Title: Surface soil metabolites in karst primary versus secondary forest, southern China

Primary forest is the final stage of karst secondary succession, here dominated by trees such as Excentrodendron tonkinense and Deutzianthus tonkinensis. It is compared with regrowing secondary forest in Guangxi, southern China. Surface soil (0–10 cm) was pooled from five cores per plot, sieved to remove roots and stones, and profiled by untargeted reversed-phase LC-MS/MS in positive ion mode.

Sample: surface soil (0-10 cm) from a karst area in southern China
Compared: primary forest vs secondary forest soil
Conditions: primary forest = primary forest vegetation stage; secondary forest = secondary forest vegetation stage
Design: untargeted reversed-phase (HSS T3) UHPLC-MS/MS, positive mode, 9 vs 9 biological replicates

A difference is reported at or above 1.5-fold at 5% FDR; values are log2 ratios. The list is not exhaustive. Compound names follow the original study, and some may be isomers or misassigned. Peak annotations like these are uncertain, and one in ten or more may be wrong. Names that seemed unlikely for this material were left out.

Of 22 compounds tested, 1 was higher and none lower in “primary forest” than in “secondary forest”.

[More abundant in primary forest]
name,log2 fold change,consistent replicates
LPC 18:1,+0.9,9/9

Oleoyl lysophosphatidylcholine (LPC 18:1) is higher in primary forest soil. Soil lysophospholipids derive largely from microbial and root membranes, so the difference may reflect living biomass rather than stored organic matter.